== Metabolites detected in mouse KPC pancreatic tumour cells by positive-mode reverse-phase LC-MS ==

Cells from the KPC mouse model of pancreatic cancer, either control or lacking the lipid-droplet-related ER protein FITM2, were treated with PBS or interferon-gamma (IFNγ). Pellets were extracted with 80% methanol and analysed by untargeted reverse-phase LC-MS in positive ion mode. The names listed were reported for all samples combined.

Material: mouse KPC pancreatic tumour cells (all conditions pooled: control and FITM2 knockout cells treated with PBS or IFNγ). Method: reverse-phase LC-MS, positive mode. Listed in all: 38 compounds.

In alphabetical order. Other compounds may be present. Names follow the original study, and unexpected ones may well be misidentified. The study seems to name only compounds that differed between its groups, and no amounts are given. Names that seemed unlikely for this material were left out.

• Arginine
• CAR 16:0
• Carnitine
• Cystine
• Dimethylarginine
• Glu-Leu
• Glutamine
• Glutathione
• Glycerophosphocholine
• Guanosine
• Histidine
• Hypoxanthine
• Inosine
• LPC 14:0
• LPC 16:0
• LPC 16:1
• LPC 18:0
• LPC 18:2
• LPC 20:3
• LPC 22:6
• LPE 16:0
• LPE 16:1
• LPE 18:0
• LPE 18:1
• LPE 18:2
• LPE 20:3
• LPE 22:6
• LPE P-18:0
• LPE P-18:1
• Lysine
• Ornithine
• Phenylalanine
• Proline
• Pyroglutamic acid
• Serine
• SM 18:1;O2/16:0
• Threonine
• Uracil

Lysophosphatidylcholines and lysophosphatidylethanolamines, including plasmalogen-type LPE P-18:0 and P-18:1, make up a large part of the list, together with a sphingomyelin and palmitoylcarnitine. Free amino acids and related compounds (ornithine, dimethylarginine, pyroglutamic acid) and purine nucleosides and bases (inosine, guanosine, hypoxanthine) are also detected.